== Short-chain fatty acids in uninoculated PYG anaerobic culture medium ==

Sterile PYG (peptone–yeast extract–glucose) medium was incubated anaerobically for 48 h without bacteria, then filtered. A targeted liquid chromatography–mass spectrometry panel measured seven short-chain fatty acids. It is the blank for cultures of a Lachnospiraceae bacterium grown in the same medium.

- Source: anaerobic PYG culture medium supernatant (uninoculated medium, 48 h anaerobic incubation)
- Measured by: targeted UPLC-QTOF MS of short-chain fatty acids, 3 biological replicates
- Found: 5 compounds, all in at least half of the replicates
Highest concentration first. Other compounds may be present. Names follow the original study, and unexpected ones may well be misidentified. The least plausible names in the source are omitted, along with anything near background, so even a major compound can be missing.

- Acetic acid
- Butyric acid
- Isobutyric acid
- Caproic acid
- Valeric acid

Acetic acid makes up nearly all of the measured panel, and the other acids are minor. This is background carried in by the medium's ingredients, not the product of bacterial fermentation.